Metabolite changes in Chlamydomonas reinhardtii cw15 after 24 h of nitrogen deprivation

The wall-deficient Chlamydomonas reinhardtii strain CC-400 cw15 was grown photomixotrophically on acetate and ammonium, then washed and moved into medium without nitrogen. Cells sampled after 24 h, when growth has largely stopped and triacylglycerol is accumulating, are compared with cells sampled at transfer. Primary metabolites were profiled by GC-TOF-MS after methoximation and silylation.

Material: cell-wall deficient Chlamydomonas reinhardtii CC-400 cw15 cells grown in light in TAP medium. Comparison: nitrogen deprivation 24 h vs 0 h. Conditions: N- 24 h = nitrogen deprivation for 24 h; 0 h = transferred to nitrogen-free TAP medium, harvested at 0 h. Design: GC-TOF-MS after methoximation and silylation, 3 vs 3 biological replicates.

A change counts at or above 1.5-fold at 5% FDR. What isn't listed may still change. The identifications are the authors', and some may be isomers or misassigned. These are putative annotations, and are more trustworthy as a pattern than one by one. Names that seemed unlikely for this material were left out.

Of 84 compounds tested, 11 were higher and 7 lower in “N- 24 h” than in “0 h”.

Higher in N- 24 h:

| metabolite | fold change | replicates agreeing |
| --- | --- | --- |
| Guanine | 46x | 3/3 |
| Ketoleucine | 10x | 3/3 |
| Urea | 6.1x | 3/3 |
| Sucrose | 4.9x | 3/3 |
| Galacturonic acid | 3.4x | 3/3 |
| Lactic acid | 3x | 3/3 |
| 4-Hydroxybenzoic acid | 2.9x | 3/3 |
| Threitol | 2.3x | 3/3 |
| Pentadecanoic acid | 2.1x | 3/3 |
| Oleic acid | 2.1x | 3/3 |
| Palmitoleic acid | 2.1x | 3/3 |

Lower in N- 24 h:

| compound | fold change | replicates agreeing |
| --- | --- | --- |
| 2-Isopropylmalic acid | 5.5x | 3/3 |
| Glutamic acid | 4.8x | 3/3 |
| Cysteine | 3.9x | 3/3 |
| 3-Phosphoglyceric acid | 3.4x | 3/3 |
| Phosphoethanolamine | 2.6x | 3/3 |
| Citramalic acid | 2.2x | 3/3 |
| Valine | 2x | 3/3 |

Guanine shows the largest rise, followed by ketoleucine and urea. Glutamate, cysteine, valine, 2-isopropylmalate and citramalate fall, as do 3-phosphoglycerate and phosphoethanolamine. Free palmitoleic and oleic acids are modestly higher in this oil-accumulating phase, but no parallel nitrogen-replete control is included, so time in culture is a contributing factor.